Metabolite changes when LPS is added to immune-complex-stimulated mouse bone marrow-derived macrophages

Bone marrow-derived macrophages from male C57BL/6 mice were differentiated with L929-conditioned medium, which supplies M-CSF. They were then exposed to ovalbumin–anti-ovalbumin IgG immune complexes, either alone or together with bacterial lipopolysaccharide (LPS). Immune complexes engage Fc-gamma receptors, and LPS signals through TLR4. Combining the two is a classic way to drive a regulatory, IL-10-producing macrophage state, sometimes called M2b.

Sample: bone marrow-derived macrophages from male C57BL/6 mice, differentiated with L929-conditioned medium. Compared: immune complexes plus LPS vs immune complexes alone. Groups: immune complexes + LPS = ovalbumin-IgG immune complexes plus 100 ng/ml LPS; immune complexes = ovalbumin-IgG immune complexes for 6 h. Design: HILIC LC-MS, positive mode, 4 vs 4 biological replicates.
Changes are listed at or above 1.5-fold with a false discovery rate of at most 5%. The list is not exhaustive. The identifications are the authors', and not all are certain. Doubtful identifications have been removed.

Of 75 compounds tested, 2 were higher and none lower in “immune complexes + LPS” than in “immune complexes”.

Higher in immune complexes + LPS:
Citrulline: 2.9x, 4/4 agree; Ribose 5-phosphate: 2.6x, 4/4 agree.

Citrulline and ribose 5-phosphate rise with LPS. Citrulline is the co-product of inducible nitric oxide synthase converting arginine to nitric oxide. Ribose 5-phosphate is a pentose phosphate pathway intermediate, and LPS-activated macrophages are known to increase flux through that pathway.